**Propionylglycine**

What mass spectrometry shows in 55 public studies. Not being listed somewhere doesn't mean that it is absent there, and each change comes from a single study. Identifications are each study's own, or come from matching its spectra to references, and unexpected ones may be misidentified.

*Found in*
  blood plasma (Homo sapiens); 12 studies
  blood serum (Homo sapiens); 9 studies
  blood serum (Mus musculus); 9 studies
  feces (Homo sapiens); 4 studies
  liver (Mus musculus); 4 studies
  blood plasma (Mus musculus); 3 studies
  feces (Mus musculus); 2 studies
  blood serum (Rattus norvegicus); 2 studies
  jejunum (Bos grunniens); 1 study
  jejunum (Bos grunniens with Escherichia coli); 1 study
  jejunum (Bos grunniens with Escherichia coli with Pediococcus pentosaceus); 1 study
  feces (Bos taurus); 1 study
  blood plasma (Bos taurus); 1 study
  milk (Bos taurus); 1 study
  blood serum (Capra hircus); 1 study
  feces (Cervus elaphus); 1 study
  head (Drosophila melanogaster); 1 study
  feces (Felis catus); 1 study
  saliva (Homo sapiens); 1 study
  urine (Homo sapiens); 1 study
  heart left ventricle (Mus musculus); 1 study
  fetal serum (Mus musculus); 1 study
  cecal content (Rattus norvegicus); 1 study
  urine (Rattus norvegicus); 1 study
  blood plasma (Rattus norvegicus); 1 study
  blood serum (Sus scrofa); 1 study

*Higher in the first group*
  calorie restriction (fasted overnight) vs ad libitum feeding (not fasted), in blood serum of 87-week-old female C57BL/6J mice: 2.4× (n=8)
  calorie restriction in two meals (fasted overnight) vs ad libitum feeding (not fasted), in blood serum of 87-week-old female C57BL/6J mice: 2.1× (n=8)
  4 h time-restricted feeding (fasted overnight) vs ad libitum feeding (not fasted), in blood serum of 87-week-old female C57BL/6J mice: 2.5× (n=7)
  8 h time-restricted feeding (fasted overnight) vs ad libitum feeding (not fasted), in blood serum of 87-week-old female C57BL/6J mice: 2.2× (n=7)
  high-fat diet vs standard diet, wild type, in liver of adult male C57BL/6J mice: 1.7× (n=5)
  high-fat diet vs standard diet, NQO1 transgenic, in liver of adult male C57BL/6J mice: 3.1× (n=5)

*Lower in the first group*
  yogurt (fermented) vs non-fermented milk, in lyophilized dairy products made from cow's milk: 1.9× (n=5)